17-HDoHE

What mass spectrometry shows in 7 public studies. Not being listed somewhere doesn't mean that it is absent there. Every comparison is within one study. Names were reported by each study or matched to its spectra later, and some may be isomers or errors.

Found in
blood serum (Mus musculus)	2 studies
blood plasma (Homo sapiens)	1 study
nasal mucus (Homo sapiens)	1 study
microglia (Mus musculus)	1 study
blood plasma (Mus musculus)	1 study
bronchoalveolar lavage fluid (Mus musculus)	1 study
bronchoalveolar lavage fluid (Mus musculus with Influenza A virus)	1 study

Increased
influenza X31 infection (day 7) vs mock, in bronchoalveolar lavage fluid of C57BL/6 mice: 4.8-fold (n=10)
influenza PR8 infection, 200 PFU (day 7) vs mock, in bronchoalveolar lavage fluid of C57BL/6 mice: 5.3-fold (n=10)
influenza PR8 infection (19 days) vs mock (PBS, 19 days), in bronchoalveolar lavage fluid of C57BL/6 mice: 2.8-fold (n=4)
influenza PR8 infection (6 days) vs mock (PBS, 19 days), in bronchoalveolar lavage fluid of C57BL/6 mice: 9.1-fold (n=4)
influenza PR8 infection (9 days) vs mock (PBS, 19 days), in bronchoalveolar lavage fluid of C57BL/6 mice: 13-fold (n=4)
influenza PR8 infection (11 days) vs mock (PBS, 19 days), in bronchoalveolar lavage fluid of C57BL/6 mice: 5.5-fold (n=4)
influenza PR8 infection (13 days) vs mock (PBS, 19 days), in bronchoalveolar lavage fluid of C57BL/6 mice: 3.4-fold (n=3)
influenza PR8 infection (day 6) vs PBS mock, in bronchoalveolar lavage fluid of C57BL/6 mice: 3.5-fold (n=5)
influenza PR8 infection (day 9) vs PBS mock, in bronchoalveolar lavage fluid of C57BL/6 mice: 5.9-fold (n=5)
influenza X31 day 7 vs mock (PBS, day 13), in bronchoalveolar lavage fluid of C57BL/6 mice: 15-fold (n=4)
influenza X31 day 10 vs mock (PBS, day 13), in bronchoalveolar lavage fluid of C57BL/6 mice: 10-fold (n=4)
influenza X31 day 13 vs mock (PBS), both at day 13, in bronchoalveolar lavage fluid of C57BL/6 mice: 11-fold (n=4)
influenza PR8 day 6 vs mock (PBS, day 13), in bronchoalveolar lavage fluid of C57BL/6 mice: 3.8-fold (n=4)
influenza PR8 day 9 vs mock (PBS, day 13), in bronchoalveolar lavage fluid of C57BL/6 mice: 9.3-fold (n=4)